== Root metabolite changes one day after rewatering droughted alfalfa (Medicago sativa) cultivar Ganon 3 ==

Seedlings of the drought-sensitive alfalfa cultivar Ganon 3 were grown for 30 days, then droughted for 7 days at 12–15% soil relative water content. Roots of plants rewatered for 1 day were compared with roots of plants still under drought. Samples were profiled by reverse-phase UPLC-QTOF mass spectrometry in negative ion mode.

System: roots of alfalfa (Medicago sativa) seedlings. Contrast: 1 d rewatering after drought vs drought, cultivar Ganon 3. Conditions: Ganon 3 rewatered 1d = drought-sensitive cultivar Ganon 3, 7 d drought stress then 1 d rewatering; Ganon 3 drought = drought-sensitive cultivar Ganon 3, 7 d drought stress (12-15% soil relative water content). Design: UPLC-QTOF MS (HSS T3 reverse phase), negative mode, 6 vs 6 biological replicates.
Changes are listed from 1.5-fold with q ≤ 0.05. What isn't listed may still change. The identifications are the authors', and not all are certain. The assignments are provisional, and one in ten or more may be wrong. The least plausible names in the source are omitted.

Of 37 compounds compared, 11 were higher and 4 lower in “Ganon 3 rewatered 1d” than in “Ganon 3 drought”.

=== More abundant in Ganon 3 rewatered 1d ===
name	fold_change	consistent_replicates
LPE 18:0	10x	6/6
LPC 18:0	8.4x	6/6
Aconitic acid	7.8x	6/6
Rhamnose	5.9x	6/6
LPC 18:2	3.2x	6/6
Isoliquiritigenin	2.9x	6/6
Formononetin	2.8x	6/6
Apigenin	2.6x	5/6
Pantothenic acid	2.2x	6/6
LPA 16:0	1.6x	6/6
LPE 18:2	1.6x	6/6

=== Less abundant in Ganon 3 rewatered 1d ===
compound	fold_change	consistent_replicates
Gluconic acid	2.9x	6/6
Azelaic acid	2.3x	6/6
Allantoic acid	1.7x	4/5
Phenylalanine	1.6x	6/6

One day after rewatering, stearoyl lysophospholipids, aconitic acid and rhamnose rose several-fold. The flavonoids formononetin, isoliquiritigenin and apigenin also increased. Gluconic, azelaic and allantoic acids fell.